## Bile acids in plasma from healthy human adults

Blood plasma from healthy adults, recruited as controls in a Parkinson's disease study, was analysed by targeted LC-MS/MS for bile acids. The liver makes primary bile acids (cholic and chenodeoxycholic acid) from cholesterol and conjugates them with glycine or taurine. Gut bacteria deconjugate and modify them into secondary forms such as deoxycholic and lithocholic acid, and a share of these return to the blood.

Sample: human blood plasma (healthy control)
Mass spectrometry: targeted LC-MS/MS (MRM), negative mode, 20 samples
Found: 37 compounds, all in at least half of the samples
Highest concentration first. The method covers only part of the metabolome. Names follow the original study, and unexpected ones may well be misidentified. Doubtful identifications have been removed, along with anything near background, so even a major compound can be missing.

| rank | name |
| --- | --- |
| 1 | Glycochenodeoxycholic acid |
| 2 | Chenodeoxycholic acid |
| 3 | Glycoursodeoxycholic acid |
| 4 | Isochenodeoxycholic acid |
| 5 | Glycocholic acid |
| 6 | Chenodeoxycholic acid 3-glucuronide |
| 7 | Isoursodeoxycholic acid |
| 8 | Sulfolithocholylglycine |
| 9 | Glycochenodeoxycholic acid 3-sulfate |
| 10 | Glycodeoxycholic acid |
| 11 | Deoxycholic acid |
| 12 | Taurochenodeoxycholic acid |
| 13 | Glycoursodeoxycholic acid 3-sulfate |
| 14 | Ursodeoxycholic acid |
| 15 | Isolithocholic acid |
| 16 | Cholic acid |
| 17 | Isodeoxycholic acid |
| 18 | Taurolithocholic acid 3-sulfate |
| 19 | Taurocholic acid |
| 20 | Lithocholic acid |
| 21 | Hyocholic acid |
| 22 | 3beta-Hydroxy-5-cholenoic acid |
| 23 | Tauro-alpha-muricholic acid |
| 24 | 3beta-Glycocholic acid |
| 25 | Glycohyocholic acid |
| 26 | Taurodeoxycholic acid |
| 27 | Chenodeoxycholic acid 3-sulfate |
| 28 | Glycolithocholic acid |
| 29 | 7-Ketolithocholic acid |
| 30 | Cholic acid 7-sulfate |
| 31 | 12alpha-Hydroxy-3-oxo-5beta-cholanoic acid |
| 32 | 12-Ketochenodeoxycholic acid |
| 33 | Cholic acid 3-sulfate |
| 34 | Tauroursodeoxycholic acid |
| 35 | 7-Ketodeoxycholic acid |
| 36 | Lithocholic acid 3-sulfate |
| 37 | Deoxycholic acid 3-sulfate |

Glycochenodeoxycholic acid is the most abundant species, followed by free chenodeoxycholic acid and glycoursodeoxycholic acid, so glycine conjugates clearly outweigh taurine conjugates, as expected in humans. Sulfated and glucuronidated bile acids, which are routes of detoxification and urinary elimination, are also detected at appreciable levels.